# Cecal contents of female mice given cecal transfers from exercise-trained versus sedentary donors, after hindlimb immobilization

Adult female C57BL/6J mice had their gut contents cleared with polyethylene glycol. They then received repeated oral transfers of cecal contents, either from donors trained for eight weeks on progressively weighted running wheels or from sedentary donors housed with locked wheels. After the last transfer, one hindlimb of each recipient was immobilized in a cast for 10 days to induce muscle atrophy, and the recipients' cecal contents were profiled by untargeted metabolomics. The question is which gut metabolites an exercise-shaped microbiome carries over to animals that never exercised.

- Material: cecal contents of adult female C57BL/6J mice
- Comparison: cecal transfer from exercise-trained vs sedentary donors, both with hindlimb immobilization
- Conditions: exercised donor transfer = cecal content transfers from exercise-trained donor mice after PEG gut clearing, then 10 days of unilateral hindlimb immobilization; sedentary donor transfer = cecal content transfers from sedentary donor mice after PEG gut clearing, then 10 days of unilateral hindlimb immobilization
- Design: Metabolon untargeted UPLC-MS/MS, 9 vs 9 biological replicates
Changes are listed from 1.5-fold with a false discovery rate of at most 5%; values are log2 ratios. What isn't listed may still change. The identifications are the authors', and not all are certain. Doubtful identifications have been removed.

Of 755 compounds tested, 1 was higher and none lower in “exercised donor transfer” than in “sedentary donor transfer”.

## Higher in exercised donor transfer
- Pipecolic acid	+3.7

Pipecolic acid, a product of lysine breakdown that gut bacteria can make, is higher in recipients of material from exercise-trained donors.